## N6-Carbamoylthreonyladenosine

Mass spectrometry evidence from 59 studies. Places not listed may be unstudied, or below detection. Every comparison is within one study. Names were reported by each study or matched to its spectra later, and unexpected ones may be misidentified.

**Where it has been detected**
  blood plasma (Homo sapiens): 13 studies
  blood serum (Homo sapiens): 7 studies
  blood serum (Mus musculus): 7 studies
  urine (Homo sapiens): 4 studies
  feces (Homo sapiens): 3 studies
  liver (Mus musculus): 3 studies
  HEK293 cells (Homo sapiens): 2 studies
  breast milk (Homo sapiens): 2 studies
  blood plasma (Mus musculus): 2 studies
  brain (Mus musculus): 2 studies
  leaf (Amaranthus caudatus): 1 study
  seed (Amaranthus caudatus): 1 study
  leaf (Amaranthus cruentus): 1 study
  seed (Amaranthus cruentus): 1 study
  leaf (Amaranthus hypochondriacus): 1 study
  seed (Amaranthus hypochondriacus): 1 study
  whole body (Drosophila melanogaster): 1 study
  colostrum (Homo sapiens): 1 study
  sputum (Homo sapiens): 1 study
  Ramos cells (Homo sapiens): 1 study
  PC-3M cells (Homo sapiens): 1 study
  skin (Homo sapiens): 1 study
  patient-derived xenograft tumor (Homo sapiens with Mus musculus): 1 study
  breast tumor (Homo sapiens): 1 study
  meconium (Homo sapiens): 1 study
  MCF-7 cells (Homo sapiens): 1 study
  MDA-MB-231 cells (Homo sapiens): 1 study
  glioblastoma xenograft (Homo sapiens with Mus musculus): 1 study
  pancreas (Homo sapiens): 1 study
  Panc 10.05 cells (Homo sapiens): 1 study
  ISE6 cells (Ixodes scapularis): 1 study
  ISE6 cells (Ixodes scapularis with Anaplasma phagocytophilum): 1 study
  ISE6 cells (Ixodes scapularis with Borrelia burgdorferi): 1 study
  ISE6 cells (Ixodes scapularis with Rickettsia buchneri): 1 study
  embryonic stem cells (Mus musculus): 1 study
  prostate (Mus musculus): 1 study
  placenta (Mus musculus): 1 study
  fetal serum (Mus musculus): 1 study
  embryonic fibroblasts (Mus musculus): 1 study
  striatum (Mus musculus): 1 study
  cecal content (Rattus norvegicus): 1 study
  blood serum (Rattus norvegicus): 1 study
  cultured cells (Streptomyces virginiae): 1 study
  blood serum (Sus scrofa): 1 study

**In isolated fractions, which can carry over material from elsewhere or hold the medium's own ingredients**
  urine, extracellular vesicles (Homo sapiens): 1 study

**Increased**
  antibiotic treatment vs untreated — feces of female C57BL/6J mice — quantified only in antibiotics (n=8)
  Hi-MYC vs wild type, both on control diet — dorsolateral prostate lobes of 24-week-old FVB mice — 3.9-fold (n=6)
  Hi-MYC vs wild type, both on high-fat diet — dorsolateral prostate lobes of 24-week-old FVB mice — 3.6-fold (n=6)

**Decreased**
  second vs first sampling time point (about 3 weeks later) — flash-frozen stool of human infants admitted to neonatal intensive care — 2.9-fold (n=16)
  postnatal day 56 vs postnatal day 21, vehicle-treated — liver of C57BL/6 mice — 1.6-fold (n=6)